Title: Tryptophan metabolites in mouse gut microbiota fermented in vitro with agar oligosaccharides versus no added oligosaccharide

Mouse gut microbiota was fermented in vitro either with agar oligosaccharides or without added oligosaccharide, and the broth was compared. Agar oligosaccharides are short chains made by breaking down agar, a seaweed polysaccharide, and gut bacteria can ferment them. Tryptophan and its microbial and host-type metabolites were measured with a targeted panel.

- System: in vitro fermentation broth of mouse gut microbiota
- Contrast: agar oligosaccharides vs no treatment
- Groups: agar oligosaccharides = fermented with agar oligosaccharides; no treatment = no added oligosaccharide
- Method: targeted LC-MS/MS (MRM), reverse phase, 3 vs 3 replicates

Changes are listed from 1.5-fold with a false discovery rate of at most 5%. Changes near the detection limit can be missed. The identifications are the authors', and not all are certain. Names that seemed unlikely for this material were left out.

Of 8 compounds tested, none was higher and 1 lower in “agar oligosaccharides” than in “no treatment”.

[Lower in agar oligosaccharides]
Indole-3-propionic acid: 3.5x, q=0.02.

Indole-3-propionic acid is lower in broth fermented with agar oligosaccharides. This compound is made from tryptophan by a limited set of gut bacteria, mainly certain clostridia, so the drop may reflect a change in the fermenting community. The experiment is done in vitro, which limits what can be said about the living gut.